Title: PC 16:0_34:6

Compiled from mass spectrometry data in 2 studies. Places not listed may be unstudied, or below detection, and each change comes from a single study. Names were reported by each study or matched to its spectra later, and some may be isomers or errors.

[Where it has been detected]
  eye (Mus musculus) [1 study]
  retina (Mus musculus) [1 study]

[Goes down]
  retinas of C57BL/6J mouse pups | oxygen-induced retinopathy vs normal development, postnatal day 12 | 1.5x (n=6)